## MLCL 52:2

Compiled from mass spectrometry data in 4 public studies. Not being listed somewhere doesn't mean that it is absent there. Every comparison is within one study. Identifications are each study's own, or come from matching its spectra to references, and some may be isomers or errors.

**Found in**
* skin fibroblasts (Homo sapiens); 1 study
* gastrocnemius muscle (Mus musculus); 1 study
* C2C12 cells (Mus musculus); 1 study
* brown adipose tissue (Mus musculus); 1 study
* RAW264.7 cells (Mus musculus); 1 study

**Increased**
* human skin fibroblasts | Barth syndrome (tafazzin-deficient) vs control fibroblasts | 30-fold (n=3)